# Polar metabolite profile of Lotus filicaulis shoots after long-term salt acclimation

Lotus filicaulis is a wild relative of the model legume Lotus japonicus. Plants on soil had NaCl added to their irrigation solution in steps of 50, 100 and 150 mM at 4-day intervals from day 8, and were compared with plants given no salt. After 32 days of cultivation, pooled whole shoots were harvested, and their polar extracts were analysed by GC-TOF-MS.

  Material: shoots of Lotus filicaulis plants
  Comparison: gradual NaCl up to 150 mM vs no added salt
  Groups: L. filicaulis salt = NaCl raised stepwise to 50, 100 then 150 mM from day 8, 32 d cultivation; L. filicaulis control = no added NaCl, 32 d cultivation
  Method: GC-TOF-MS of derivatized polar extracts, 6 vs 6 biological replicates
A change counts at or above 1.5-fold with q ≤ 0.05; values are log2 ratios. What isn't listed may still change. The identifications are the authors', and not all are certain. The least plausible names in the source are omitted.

Of 39 compounds tested, 12 were higher and 8 lower in “L. filicaulis salt” than in “L. filicaulis control”.

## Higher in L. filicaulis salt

| Name | Log2 ratio | Same direction in |
| --- | --- | --- |
| 3-Cyanoalanine | +2.3 | 4/5 |
| Serine | +1.8 | 6/6 |
| 4-O-Methyl-myo-inositol | +1.8 | 6/6 |
| Spermidine | +1.5 | 6/6 |
| Fructose | +1.0 | 5/6 |
| Maltose | +1.0 | 6/6 |
| Galactinol | +0.8 | 6/6 |
| Glucaric acid | +0.8 | 6/6 |
| Gulonic acid | +0.8 | 6/6 |
| Dehydroascorbic acid | +0.7 | 5/6 |
| Threonine | +0.7 | 6/6 |
| Glucose | +0.7 | 6/6 |

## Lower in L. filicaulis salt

| Compound | Log2 ratio | Same direction in |
| --- | --- | --- |
| Malonic acid | -2.4 | 6/6 |
| Succinic acid | -1.7 | 6/6 |
| Glutamic acid | -1.5 | 6/6 |
| Fumaric acid | -1.5 | 6/6 |
| Citramalic acid | -1.4 | 6/6 |
| 2-Isopropylmalic acid | -1.4 | 6/6 |
| beta-Alanine | -1.1 | 6/6 |
| Phosphate | -1.0 | 6/6 |

3-Cyanoalanine, a product of cyanide detoxification that links to the cyanogenic glucosides made by Lotus, shows the largest increase. It is followed by serine, ononitol, spermidine and several sugars, including fructose, glucose and maltose. On the decreasing side are TCA-cycle and related organic acids (malonic, succinic, fumaric and citramalic acid), glutamic acid and phosphate.